# Streptococcus pneumoniae blood isolate 180/15 (serotype 3): cellular metabolites in galactose versus glucose medium, GC-MS

A serotype 3 pneumococcal isolate from blood was grown in RPMI defined medium supplemented with either 0.5% galactose or 0.5% glucose to mid-exponential phase, then washed and extracted for targeted GC-MS of central metabolites. Pneumococci ferment sugars through glycolysis. Galactose is processed through the Leloir and tagatose 6-phosphate pathways before it joins glycolysis.

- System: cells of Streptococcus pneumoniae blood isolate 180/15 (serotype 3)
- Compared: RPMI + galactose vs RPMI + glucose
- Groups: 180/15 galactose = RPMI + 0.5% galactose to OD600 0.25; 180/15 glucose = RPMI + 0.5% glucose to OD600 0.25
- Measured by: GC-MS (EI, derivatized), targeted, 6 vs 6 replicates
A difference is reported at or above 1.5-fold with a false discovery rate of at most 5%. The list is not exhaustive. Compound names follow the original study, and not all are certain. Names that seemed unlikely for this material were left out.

Of 55 compounds compared, none was higher and 2 lower in “180/15 galactose” than in “180/15 glucose”.

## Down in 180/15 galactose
Ribitol: 11×; 6-Phosphogluconic acid: 5.5×.

Ribitol and 6-phosphogluconate are both markedly lower in galactose-grown cells. 6-Phosphogluconate is on the oxidative pentose phosphate route that yields ribulose 5-phosphate, and ribulose 5-phosphate is the precursor of the ribitol phosphate that pneumococci build into cell-wall teichoic acids.